DG 18:0_18:1

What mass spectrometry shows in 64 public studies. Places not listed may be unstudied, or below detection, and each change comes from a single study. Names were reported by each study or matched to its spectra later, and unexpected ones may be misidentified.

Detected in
- liver (Mus musculus) | 6 studies
- blood plasma (Homo sapiens) | 5 studies
- heart (Mus musculus) | 4 studies
- blood serum (Homo sapiens) | 2 studies
- colon contents (Mus musculus) | 2 studies
- root (Arabidopsis thaliana) | 1 study
- seed (Arabidopsis thaliana) | 1 study
- shoot (Arabidopsis thaliana) | 1 study
- wing (Bombyx mori) | 1 study
- blood serum (Bos taurus) | 1 study
- cultured cells (Candida glabrata) | 1 study
- lung (Canis lupus familiaris) | 1 study
- lung (Canis lupus familiaris with Toxocara canis) | 1 study
- seed (Coffea arabica) | 1 study
- CHO-K1 GS cells (Cricetulus griseus) | 1 study
- CHO-K1 cells (Cricetulus griseus) | 1 study
- CHO-S cells (Cricetulus griseus) | 1 study
- CHO DG44 cells (Cricetulus griseus) | 1 study
- CHO-DXB11 cells (Cricetulus griseus) | 1 study
- kidney marrow (Danio rerio) | 1 study
- whole adult (Drosophila melanogaster) | 1 study
- HEK293T cells (Homo sapiens) | 1 study
- iPSC-derived brain organoids (Homo sapiens) | 1 study
- LIM1215 cells (Homo sapiens) | 1 study
- HEC-1-B cells (Homo sapiens) | 1 study
- breast milk (Homo sapiens) | 1 study
- N/TERT-1 cells (Homo sapiens) | 1 study
- SH-SY5Y cells (Homo sapiens) | 1 study
- saliva (Homo sapiens) | 1 study
- OVCAR-8 cells (Homo sapiens) | 1 study
- 786-O cells (Homo sapiens) | 1 study
- cerebral cortex (Homo sapiens) | 1 study
- corpus callosum (Homo sapiens) | 1 study
- breast cancer cell lines (Homo sapiens) | 1 study
- EO771 cells (Mus musculus) | 1 study
- bone marrow-derived osteoclasts (Mus musculus) | 1 study
- spleen B cells (Mus musculus) | 1 study
- skin (Mus musculus) | 1 study
- tear fluid (Mus musculus) | 1 study
- feces (Mus musculus) | 1 study
- hepatocytes (Mus musculus) | 1 study
- milk (Mus musculus) | 1 study
- colon contents (Mus musculus with Toxoplasma gondii) | 1 study
- brain (Mus musculus) | 1 study
- kidney (Mus musculus) | 1 study
- bone marrow-derived megakaryocytes (Mus musculus) | 1 study
- cerebral cortex (Mus musculus) | 1 study
- retina (Mus musculus) | 1 study
- colon contents (Mus musculus with Trichinella spiralis) | 1 study
- hippocampus (Mus musculus) | 1 study
- cultured cells (Mycolicibacterium smegmatis) | 1 study
- left ventricle (Papio anubis) | 1 study
- feces (Rattus norvegicus) | 1 study
- cultured cells (Saccharomyces cerevisiae) | 1 study
- backfat (Sus scrofa) | 1 study
- abdominal subcutaneous adipose tissue (Sus scrofa) | 1 study
- bone marrow adipose tissue (Sus scrofa) | 1 study
- mesenteric adipose tissue (Sus scrofa) | 1 study
- epicardial adipose tissue (Sus scrofa) | 1 study
- omental adipose tissue (Sus scrofa) | 1 study
- intermuscular adipose tissue (Sus scrofa) | 1 study
- mammary adipose tissue (Sus scrofa) | 1 study
- subcutaneous adipose tissue (Sus scrofa) | 1 study
- pericardial adipose tissue (Sus scrofa) | 1 study
- perirenal adipose tissue (Sus scrofa) | 1 study
- retroperitoneal adipose tissue (Sus scrofa) | 1 study
- spleen-associated adipose tissue (Sus scrofa) | 1 study
- liver (Sus scrofa) | 1 study
- blubber (Tursiops truncatus) | 1 study
- berry (Vitis vinifera) | 1 study

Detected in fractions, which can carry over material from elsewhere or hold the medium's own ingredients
- Huh7 cells, Golgi apparatus (Homo sapiens) | 1 study

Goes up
- FH-deficient RCC vs no-tumor controls — human blood plasma — 3.9x (n=10)
- heifers vs growing heifers, both under normal conditions — blood serum of Holstein dairy cattle — 15x (n=6)
- lactating cows vs heifers, both under normal conditions — blood serum of Holstein dairy cattle — 1.8x (n=6)
- HSV-1 infection (18 h) vs mock — GM-CSF bone marrow-derived dendritic cells from C57BL/6J mice — 1.7x (n=5)
- day 3 vs day 1 of megakaryocyte differentiation — megakaryocytes differentiated in culture with thrombopoietin from bone marrow cells of C57BL/6J mice — 3.9x (n=3)
- day 7 vs day 1 of megakaryocyte differentiation — megakaryocytes differentiated in culture with thrombopoietin from bone marrow cells of C57BL/6J mice — 3.8x (n=3)
- ASN2 deletion vs wild type, both 3 h in DMEM — Candida glabrata cells incubated in DMEM — 2.7x (n=6)
- two-hit HFpEF (high-fat diet + L-NAME) vs control — heart tissue of mice — 4.2x (n=3)
- methionine-choline deficient diet vs control diet — liver of mice — 4.3x (n=6)
- day 7 thrombopoietin culture vs freshly isolated day 0 — megakaryocytes from bone marrow of C57BL/6J mice — 3.3x (n=3)

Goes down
- palmitoleic acid (5 µM, 2 days) vs DMSO — mouse EO771 breast cancer cells — 4.2x (n=3)
- hepatocyte PGC-1α4 overexpression vs Alb-Cre control, females on MASLD diet — liver of female mice fed a high-fat, high-fructose, cholesterol-rich diet — 1.7x (n=10)
- hepatocyte PGC-1α4 overexpression vs Alb-Cre control, males on MASLD diet — liver of male mice fed a high-fat, high-fructose, cholesterol-rich diet — 1.5x (n=11)
- bzip60-3 vs wild type, both on 100 ng/ml tunicamycin — roots of 14-day-old Arabidopsis thaliana seedlings grown in vitro — 1.7x (n=6)